Small molecules in final treated effluent versus raw industrial saponification wastewater

This comparison sets cell-free (0.2 µm) filtrates from the last stage of a treatment plant, the final sedimentation tank, against the raw saponification wastewater entering it. Between the two, the water passes through an activated sludge module and a contact oxidation module. The raw water is highly saline and contains chlorinated organics such as dichloropropane, dichloroisopropyl ether and chloroacetone.

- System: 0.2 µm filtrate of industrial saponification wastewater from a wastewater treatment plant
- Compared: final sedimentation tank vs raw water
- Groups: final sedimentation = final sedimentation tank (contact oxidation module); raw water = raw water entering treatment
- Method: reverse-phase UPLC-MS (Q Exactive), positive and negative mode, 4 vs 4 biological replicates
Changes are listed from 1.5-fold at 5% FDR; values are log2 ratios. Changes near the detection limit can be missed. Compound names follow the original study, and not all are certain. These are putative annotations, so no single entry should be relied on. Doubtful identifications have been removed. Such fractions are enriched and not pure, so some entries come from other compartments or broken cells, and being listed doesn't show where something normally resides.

Of 8 compounds compared, none was higher and 4 lower in “final sedimentation” than in “raw water”.

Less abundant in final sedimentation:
molecule,log2_fold_change,consistent_replicates
3-Isopropylmalic acid,-5.7,4/4
3-Hydroxybutyric acid,-3.6,4/4
Azelaic acid,-3.4,4/4
"2,3-Dihydroxyisovaleric acid",-3.2,4/4

3-Isopropylmalic acid shows the steepest decline from raw water to final effluent. 3-Hydroxybutyric acid, azelaic acid and 2,3-dihydroxyisovaleric acid are also markedly reduced.